Targeted polar metabolite panel in mouse renal cortex (wild-type C57BL/6 males)

Renal cortex was dissected from adult male wild-type mice that served as littermate controls for a tamoxifen-inducible Cox-2 knockout line. The study asked whether losing cyclooxygenase-2, the enzyme behind prostacyclin and the target of coxib painkillers, raises the kidney's output of methylarginines such as ADMA, SDMA and N-monomethylarginine, the first and last of which inhibit nitric oxide synthase. A fixed panel of amino acids, methylarginines, nucleotides, TCA-cycle intermediates and one-carbon metabolites was measured by multiple reaction monitoring, with each analyte normalized to an internal standard.

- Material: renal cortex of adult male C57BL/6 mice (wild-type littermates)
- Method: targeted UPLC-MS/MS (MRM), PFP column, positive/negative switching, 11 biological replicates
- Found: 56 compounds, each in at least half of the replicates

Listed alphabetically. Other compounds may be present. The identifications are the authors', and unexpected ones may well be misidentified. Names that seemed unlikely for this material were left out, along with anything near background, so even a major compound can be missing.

- 2-Aminoadipic acid
- Adenine
- Adenosine
- ADMA
- Alanine
- AMP
- Anserine
- Arginine
- Asparagine
- Aspartic acid
- Betaine
- CDP-choline
- Choline
- Citric acid
- Citrulline
- CMP
- Creatinine
- Cystathionine
- Cystine
- Cytidine
- FAD
- Glutamic acid
- Glutamine
- Glycine
- GMP
- Guanosine
- Histidine
- Hydroxylysine
- Hydroxyproline
- Isocitric acid
- Isoleucine
- Leucine
- Lysine
- Malic acid
- Methionine
- Methionine sulfoxide
- Methylhistidine
- N-Monomethylarginine
- NAD+
- Ornithine
- Oxaloacetic acid
- Phenylalanine
- Proline
- S-Adenosylhomocysteine
- S-Adenosylmethionine
- Sarcosine
- SDMA
- Serine
- Succinic acid
- Taurine
- Threonine
- Tryptophan
- Tyrosine
- UMP
- Uridine
- Valine

This is a preselected targeted panel, so the list reflects which compounds were chosen for the assay rather than everything the cortex contains. It includes the arginine–nitric oxide pathway metabolites (arginine, citrulline, ornithine, ADMA, SDMA, N-monomethylarginine) that were the focus of the work.